**Pterin**

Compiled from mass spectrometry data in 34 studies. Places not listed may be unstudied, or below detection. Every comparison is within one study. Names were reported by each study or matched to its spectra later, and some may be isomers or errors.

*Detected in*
  urine (Homo sapiens)  3 studies
  feces (Homo sapiens)  3 studies
  cecal contents (Mus musculus)  3 studies
  liver (Mus musculus)  3 studies
  head (Drosophila melanogaster)  2 studies
  feces (Mus musculus)  2 studies
  hindgut (Apis mellifera)  1 study
  carcass (Drosophila melanogaster)  1 study
  whole body (Drosophila melanogaster)  1 study
  feces (Felis catus)  1 study
  HEK293 cells (Homo sapiens)  1 study
  pluripotent stem cells (Homo sapiens)  1 study
  definitive endoderm (Homo sapiens)  1 study
  Ramos cells (Homo sapiens)  1 study
  PC-3M cells (Homo sapiens)  1 study
  MCF-7 cells (Homo sapiens)  1 study
  glioblastoma xenograft (Homo sapiens with Mus musculus)  1 study
  Panc 10.05 cells (Homo sapiens)  1 study
  lung (Mus musculus)  1 study
  embryonic stem cells (Mus musculus)  1 study
  prostate (Mus musculus)  1 study
  placenta (Mus musculus)  1 study
  striatum (Mus musculus)  1 study
  grain (Oryza sativa)  1 study
  cecal content (Rattus norvegicus)  1 study
  cultured cells (Saccharomyces cerevisiae)  1 study
  cultured cells (microbial community)  1 study

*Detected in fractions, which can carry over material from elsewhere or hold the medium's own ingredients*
  cultured cells, culture medium (Enterococcus faecalis)  1 study
  cultured cells, culture medium (Morganella morganii)  1 study
  cultured cells, culture medium (Providencia stuartii)  1 study

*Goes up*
  cecal contents of female C57BL/6N mice | Lactobacillus xujianguonis HT111-2 vs no treatment, both with DSS colitis | 36× (n=6)
  cecal contents of female C57BL/6N mice | Lactobacillus xujianguonis 06-2 vs no treatment, both with DSS colitis | 51× (n=6)
  cecal content of 7-week-old female C57BL/6 mice | Charles River (hyperparasitemia-susceptible) vs Jackson (resistant) vendor mice | 2.1× (n=6)
  definitive endoderm cells differentiated from human pluripotent stem cells vs human pluripotent stem cells | definitive endoderm vs pluripotent stem cells, wild type | 5.3× (n=8)
  liver of C57BL/6 mice | postnatal day 56 vs postnatal day 21, vehicle-treated | 1.5× (n=6)
  lung of female ApoE-/- mice | cigarette smoke vs filtered air, 3 months | 3.7× (n=9)
  lung of female ApoE-/- mice | cigarette smoke vs filtered air, 6 months | 3.3× (n=9)

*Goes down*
  cecal contents of female C57BL/6N mice | DSS-induced colitis vs normal control | 83× (n=6)
  feces of female C57BL/6J mice | antibiotic treatment vs untreated | quantified only in control (n=8)
  mature unmilled grains of Asian rice (Oryza sativa) varieties | black rice varieties vs brown rice varieties | 2.4× (n=4)
  mature unmilled grains of Asian rice (Oryza sativa) varieties | black rice varieties vs red rice varieties | 1.7× (n=24)
  lung of female ApoE-/- mice | smoking cessation after 3 months vs continued cigarette smoke, 6 months | 2.6× (n=9)
  lung of female ApoE-/- mice | switch to CHTP 1.2 after 3 months vs continued cigarette smoke, 6 months | 2× (n=9)
  human PC-3M prostate cancer cells | KMT9α siRNA knockdown vs control siRNA (72 h) | 1.6× (n=6)
  dorsolateral prostate lobes of 24-week-old FVB mice | Hi-MYC vs wild type, both on high-fat diet | 1.5× (n=6)